**TG 18:3_32:0**

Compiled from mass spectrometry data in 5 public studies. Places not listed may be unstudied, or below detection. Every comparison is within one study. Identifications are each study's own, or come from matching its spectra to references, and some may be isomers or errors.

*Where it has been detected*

blood serum (Homo sapiens) | 1 study
blood plasma (Homo sapiens) | 1 study
breast cancer cell lines (Homo sapiens) | 1 study
EO771 cells (Mus musculus) | 1 study

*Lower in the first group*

upper jaw bone around the first molar extraction site of 10-week-old mice | lymphatic endothelial cell ablation (Lyve1-DTA) vs Lyve1-tdTomato control, both after tooth extraction | 2.1× (n=6)